Guanidinosuccinic acid

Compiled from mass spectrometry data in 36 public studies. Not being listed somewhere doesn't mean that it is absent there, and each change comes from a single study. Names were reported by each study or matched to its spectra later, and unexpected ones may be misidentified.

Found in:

blood plasma (Homo sapiens) [9 studies]
blood serum (Homo sapiens) [8 studies]
urine (Homo sapiens) [8 studies]
blood serum (Mus musculus) [4 studies]
liver (Mus musculus) [3 studies]
feces (Homo sapiens) [2 studies]
meconium (Homo sapiens) [1 study]
glioblastoma xenograft (Homo sapiens with Mus musculus) [1 study]
lung (Mus musculus) [1 study]
prostate (Mus musculus) [1 study]
fetal serum (Mus musculus) [1 study]
cecal contents (Mus musculus) [1 study]
striatum (Mus musculus) [1 study]

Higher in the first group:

human urine; chronic kidney disease vs healthy: 4.9x (n=9)

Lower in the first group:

EDTA blood plasma of adults; transplant recipients at acute GvHD onset vs healthy sibling donors: 2.2x (n=12)
blood serum from patients with diffuse large B-cell lymphoma at diagnosis; high vs low serum HBDH level, diffuse large B-cell lymphoma patients: 8.5x (n=5)